Clear cell renal cell carcinoma versus adjacent kidney tissue: negative-mode metabolite changes

Tumour tissue and matched adjacent non-tumour kidney were collected from the same patients undergoing surgery for clear cell renal cell carcinoma (ccRCC). ccRCC usually arises after loss of the VHL tumour suppressor, which produces a pseudo-hypoxic state, and its cells fill with lipid droplets. Metabolites were profiled by untargeted reverse-phase LC-MS in negative ionisation mode. The study examines lipid metabolism and the fatty-acid oxidation enzyme ACAD11, which is reduced in these tumours.

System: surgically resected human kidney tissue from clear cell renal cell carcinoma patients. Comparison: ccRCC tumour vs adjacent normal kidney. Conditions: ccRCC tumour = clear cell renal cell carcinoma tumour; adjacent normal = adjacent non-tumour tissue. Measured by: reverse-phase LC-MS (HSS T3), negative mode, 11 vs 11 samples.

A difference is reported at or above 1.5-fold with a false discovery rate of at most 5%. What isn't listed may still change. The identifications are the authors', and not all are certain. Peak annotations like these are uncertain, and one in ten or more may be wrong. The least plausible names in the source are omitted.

Of 110 compounds compared, 16 were higher and 22 lower in “ccRCC tumour” than in “adjacent normal”.

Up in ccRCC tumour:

| Molecule | Fold change |
| --- | --- |
| N-Acetylmethionine | 19-fold |
| Phenyllactic acid | 13-fold |
| Kynurenine | 10-fold |
| Fructose 1,6-bisphosphate | 6.8-fold |
| Glucose 6-phosphate | 3.3-fold |
| N-Acetylneuraminic acid | 3-fold |
| 6-Phosphogluconic acid | 3-fold |
| alpha-Linolenic acid | 2.7-fold |
| Xylulose 5-phosphate | 2.7-fold |
| Succinic acid | 2.7-fold |
| Myristic acid | 2.2-fold |
| Adrenic acid | 2.1-fold |
| Glutamic acid | 2-fold |
| PG 18:1_18:1 | 1.9-fold |
| Docosapentaenoic acid | 1.9-fold |
| Pentadecanoic acid | 1.7-fold |

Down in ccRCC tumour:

| Compound | Fold change |
| --- | --- |
| S1P | 66-fold |
| Hippuric acid | 21-fold |
| Deoxyuridine | 19-fold |
| 4-Pyridoxic acid | 11-fold |
| Pregnenolone sulfate | 9.8-fold |
| 1-Methyluric acid | 9.6-fold |
| Catechol sulfate | 5.3-fold |
| N-Acetylphenylalanine | 5-fold |
| 1-Methylguanosine | 4-fold |
| 5-Methyluridine | 3.6-fold |
| Docosahexaenoic acid | 3.3-fold |
| Dehydroepiandrosterone sulfate | 2.8-fold |
| Glucuronic acid | 2.6-fold |
| Androsterone sulfate | 2.4-fold |
| Arachidonic acid | 2.4-fold |
| N-Acetylleucine | 2-fold |
| Sulfate | 2-fold |
| N-Acetylvaline | 1.9-fold |
| Pyrophosphate | 1.9-fold |
| Aspartic acid | 1.6-fold |
| S-Adenosylhomocysteine | 1.6-fold |
| Malic acid | 1.6-fold |

Glycolytic and pentose phosphate intermediates are higher in tumour: fructose 1,6-bisphosphate 6.8x, glucose 6-phosphate 3.3x, 6-phosphogluconic acid 3.0x and xylulose 5-phosphate 2.7x. Kynurenine is about 10-fold higher. Compounds normally handled by renal tubules, such as hippuric acid, 4-pyridoxic acid and catechol sulfate, are lower in tumour, which is consistent with the tumour lacking normal tubular tissue.